TG 18:0_36:4

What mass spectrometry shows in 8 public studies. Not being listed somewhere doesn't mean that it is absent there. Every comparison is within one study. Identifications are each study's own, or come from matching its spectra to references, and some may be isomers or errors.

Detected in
• blood plasma (Homo sapiens) — 2 studies
• N/TERT-1 cells (Homo sapiens) — 1 study
• 786-O xenograft tumor (Homo sapiens with Mus musculus) — 1 study
• blood serum (Homo sapiens) — 1 study
• breast cancer cell lines (Homo sapiens) — 1 study
• EO771 cells (Mus musculus) — 1 study

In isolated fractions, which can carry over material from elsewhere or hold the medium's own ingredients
• BV-2 cells, culture medium (Mus musculus) — 1 study

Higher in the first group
• mouse EO771 breast cancer cells; palmitoleic acid (5 µM, 2 days) vs DMSO: 3.4x (n=3)